PS 16:0_20:4

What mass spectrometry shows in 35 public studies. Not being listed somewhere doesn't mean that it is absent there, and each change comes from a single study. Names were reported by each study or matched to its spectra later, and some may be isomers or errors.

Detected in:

* liver (Mus musculus) — 7 studies
* A549 cells (Homo sapiens) — 2 studies
* brain (Mus musculus) — 2 studies
* kidney (Mus musculus) — 2 studies
* liver (Canis lupus familiaris) — 1 study
* CHO-K1 cells (Cricetulus griseus) — 1 study
* colorectal tumor (Homo sapiens) — 1 study
* A549 cells (Homo sapiens with Alphainfluenzavirus influenzae) — 1 study
* 786-O xenograft tumor (Homo sapiens with Mus musculus) — 1 study
* H1975 cells (Homo sapiens) — 1 study
* urine (Homo sapiens) — 1 study
* regulatory T cells (Homo sapiens) — 1 study
* pancreas (Homo sapiens) — 1 study
* colon (Macaca fascicularis) — 1 study
* EO771 cells (Mus musculus) — 1 study
* bone marrow-derived osteoclasts (Mus musculus) — 1 study
* tumor-associated macrophages (Mus musculus) — 1 study
* skin wound (Mus musculus) — 1 study
* spleen B cells (Mus musculus) — 1 study
* 4T1 tumor (Mus musculus) — 1 study
* skin (Mus musculus) — 1 study
* milk (Mus musculus) — 1 study
* placenta (Mus musculus) — 1 study
* testis (Mus musculus) — 1 study
* bone marrow-derived megakaryocytes (Mus musculus) — 1 study
* megakaryocytes (Mus musculus) — 1 study
* cerebral cortex (Mus musculus) — 1 study
* macrophages (Mus musculus) — 1 study
* liver (Sus scrofa) — 1 study

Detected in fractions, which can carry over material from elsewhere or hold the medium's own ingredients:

* brain, synaptic junctions (Mus musculus) — 1 study

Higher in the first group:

* human A549 lung adenocarcinoma cells; influenza A H1N1 (WSN) infection vs mock: 1.5x (n=6)

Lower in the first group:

* mouse EO771 breast cancer cells; palmitoleic acid (5 µM, 2 days) vs DMSO: 1.8x (n=3)
* kidneys of male C57BL/6J mice; ischemia-reperfusion injury (45 days) vs uninjured, aged mice: 3x (n=3)
* kidneys of male C57BL/6J mice; aged (12 months) vs young (8 weeks), both after ischemia-reperfusion injury: 1.9x (n=3)